## 14-HDHA

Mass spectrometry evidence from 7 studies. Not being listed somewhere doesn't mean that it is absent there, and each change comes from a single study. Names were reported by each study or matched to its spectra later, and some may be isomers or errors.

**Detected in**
blood serum (Mus musculus)  3 studies
blood plasma (Homo sapiens)  1 study
heart left ventricle (Mus musculus)  1 study
skin wound (Mus musculus)  1 study
skin (Mus musculus)  1 study

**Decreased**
dietary DHA vs none, both on neomycin — serum of mice — 2.2-fold (n=8)
Rhein hydrogel vs vehicle — biofilm-infected diabetic skin wound tissue of C57BL/6J mice — 2.2-fold (n=3)